# PE O-34:4

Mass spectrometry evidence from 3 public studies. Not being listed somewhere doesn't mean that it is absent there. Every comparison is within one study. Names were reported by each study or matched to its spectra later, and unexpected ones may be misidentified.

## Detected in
  esophageal squamous cell carcinoma cells (Homo sapiens): 1 study
  renal proximal tubule cells (Mus musculus): 1 study
  brown adipose tissue (Mus musculus): 1 study